Serum metabolites of ethanol-fed versus control-fed mice (LC-MS, negative ion mode)

Mice received either a 5% ethanol liquid diet or an ethanol-free control liquid diet, in a modified NIAAA model of alcoholic liver injury. Both groups were also gavaged daily with phosphate-buffered saline. Serum metabolites were profiled by untargeted reverse-phase UPLC-QTOF mass spectrometry in negative ion mode.

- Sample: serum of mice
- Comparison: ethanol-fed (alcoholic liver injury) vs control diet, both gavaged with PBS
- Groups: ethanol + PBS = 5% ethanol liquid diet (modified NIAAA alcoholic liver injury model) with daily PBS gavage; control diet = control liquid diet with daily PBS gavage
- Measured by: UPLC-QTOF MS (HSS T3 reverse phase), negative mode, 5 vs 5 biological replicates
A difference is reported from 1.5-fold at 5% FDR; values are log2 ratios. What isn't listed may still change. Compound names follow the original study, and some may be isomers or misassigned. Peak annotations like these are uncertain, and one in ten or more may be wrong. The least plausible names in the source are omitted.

Of 60 compounds tested, 5 were higher and 2 lower in “ethanol + PBS” than in “control diet”.

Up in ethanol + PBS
molecule	log2 fold change	same direction in
Ethyl sulfate	+12.4	5/5
Ethyl glucuronide	+4.7	5/5
Nicotinic acid	+3.1	5/5
Indoleacrylic acid	+0.9	5/5
LPC 18:3	+0.8	5/5

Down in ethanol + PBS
name	log2 fold change	same direction in
LPC 20:4	-1.0	5/5
LPC 22:5	-0.8	5/5

Ethyl sulfate and ethyl glucuronide are direct conjugation products of ethanol and are established markers of alcohol intake, so their strong rise confirms exposure. Among the smaller shifts, nicotinic acid and indoleacrylic acid are higher, and among lysophosphatidylcholines the polyunsaturated LPC 20:4 and 22:5 are lower while LPC 18:3 is higher.